Brain metabolites changed 2 weeks after distal middle cerebral artery occlusion in aged mice, compared with sham

Aged male C57BL/6J mice received a distal middle cerebral artery occlusion or a sham operation and were studied two weeks later. Tissue beside the cortical infarct, covering cortex, hippocampus and thalamus, was compared with matching tissue from sham-operated mice. Itaconate is an immunometabolite made by ACOD1 (IRG1) in activated myeloid cells such as microglia.

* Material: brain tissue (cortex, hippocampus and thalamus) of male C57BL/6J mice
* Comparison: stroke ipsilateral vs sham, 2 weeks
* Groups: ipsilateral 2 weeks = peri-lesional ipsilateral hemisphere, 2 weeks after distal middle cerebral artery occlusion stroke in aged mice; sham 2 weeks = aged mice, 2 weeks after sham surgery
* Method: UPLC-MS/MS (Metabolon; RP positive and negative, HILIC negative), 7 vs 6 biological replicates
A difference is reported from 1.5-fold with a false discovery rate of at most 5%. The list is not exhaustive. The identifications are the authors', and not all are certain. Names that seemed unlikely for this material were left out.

Of 641 compounds tested, 24 were higher and 1 lower in “ipsilateral 2 weeks” than in “sham 2 weeks”.

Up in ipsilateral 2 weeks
* Itaconic acid — 11×, q=0.007
* Maltotriose — 8.3×, q=0.0002
* S-Lactoylglutathione — 4.6×, q=0.003
* Mannose 6-phosphate — 4.5×, q=0.02
* Glucose — 3.5×, q=0.02
* Galactose 1-phosphate — 3.1×, q=0.05
* Putrescine — 2.7×, q=0.003
* Methylsuccinic acid — 2.5×, q=4e-05
* Maltose — 2.4×, q=0.01
* N-Acetylputrescine — 2.2×, q=0.007
* CAR 8:0;OH — 2.2×, q=0.05
* Glucose 6-phosphate — 2×, q=0.02
* CAR 6:0;OH — 2×, q=0.03
* Sedoheptulose — 2×, q=0.04
* CAR 5:0 — 2×, q=0.02
* Trigonelline — 1.8×, q=0.002
* beta-Citrylglutamic acid — 1.8×, q=0.02
* N1-Acetylspermidine — 1.8×, q=0.004
* Ergothioneine — 1.7×, q=0.002
* Galactosylhydroxylysine — 1.7×, q=0.02
* Uric acid — 1.6×, q=0.04
* N-Acetyl-beta-alanine — 1.6×, q=0.02
* Tiglylcarnitine — 1.6×, q=0.02
* Stachydrine — 1.5×, q=0.02

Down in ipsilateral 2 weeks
* Ribose — 1.8×, q=0.04

Itaconate is the largest increase, at about elevenfold. Glucose, maltose and maltotriose are higher, along with phosphorylated sugars (glucose 6-phosphate, mannose 6-phosphate, galactose 1-phosphate) and S-lactoylglutathione, the glyoxalase intermediate formed from the glycolytic by-product methylglyoxal. Several short- and medium-chain acylcarnitines (C5, hydroxy-C6, hydroxy-C8) and putrescine are also raised.